# MGDG 16:0_18:3

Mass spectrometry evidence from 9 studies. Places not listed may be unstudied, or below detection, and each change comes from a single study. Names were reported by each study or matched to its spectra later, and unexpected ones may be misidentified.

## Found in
- root (Arabidopsis thaliana) [2 studies]
- shoot (Arabidopsis thaliana) [1 study]
- feces (Bos taurus) [1 study]
- rectal contents (Bos taurus) [1 study]
- leaf (Camellia sinensis) [1 study]
- seed (Camellia weiningensis) [1 study]
- shoot (Lavandula angustifolia) [1 study]
- cultured cells (Microcystis aeruginosa) [1 study]
- leaf (Zea mays) [1 study]